Title: Dissolved metabolites released by the encrusting alga Ramicrusta textilis into filtered Caribbean seawater (targeted, positive mode)

Ramicrusta textilis is an invasive encrusting red alga that overgrows corals on Caribbean reefs. Fragments were held for a day in a seawater table and then incubated for 8 hours in illuminated tanks of 0.2 µm-filtered offshore seawater. The water was compared with filtered seawater held without an organism, and dissolved metabolites were quantified by targeted LC-MS/MS after solid-phase extraction.

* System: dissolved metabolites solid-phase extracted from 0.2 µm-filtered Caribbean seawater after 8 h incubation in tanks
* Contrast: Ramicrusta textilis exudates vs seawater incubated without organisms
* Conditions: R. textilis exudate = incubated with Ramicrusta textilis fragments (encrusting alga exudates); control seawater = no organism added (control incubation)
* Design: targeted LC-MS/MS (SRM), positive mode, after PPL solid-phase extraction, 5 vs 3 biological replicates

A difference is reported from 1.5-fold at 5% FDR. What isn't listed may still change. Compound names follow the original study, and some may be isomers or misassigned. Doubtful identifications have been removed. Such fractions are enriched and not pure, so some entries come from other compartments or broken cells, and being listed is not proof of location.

Of 25 compounds compared, 4 were higher and none lower in “R. textilis exudate” than in “control seawater”.

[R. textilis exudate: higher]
Caffeine: 4.4×, 5/5 agree; Kynurenine: 3.5×, 5/5 agree; Isoleucine: 2.8×, 5/5 agree; Phenylalanine: 2.6×, 5/5 agree.

Caffeine stands out among the compounds released by this alga. How caffeine is made in algae is not established, so its source here remains open. The alga also released amino acids (isoleucine, phenylalanine) and kynurenine, a tryptophan breakdown product, much as the sea fan Gorgonia ventalina does.